## PC P-32:1

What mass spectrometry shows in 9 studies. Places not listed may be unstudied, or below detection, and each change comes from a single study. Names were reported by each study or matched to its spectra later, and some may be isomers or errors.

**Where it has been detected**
- blood plasma (Homo sapiens) [3 studies]
- skeletal muscle (Homo sapiens) [1 study]
- heart left ventricle (Homo sapiens) [1 study]
- HepG2 cells (Homo sapiens) [1 study]
- monocyte-derived macrophages (Homo sapiens with Mycobacterium tuberculosis) [1 study]
- gastrocnemius muscle (Mus musculus) [1 study]
- colon contents (Mus musculus) [1 study]
- colon contents (Mus musculus with Trichinella spiralis) [1 study]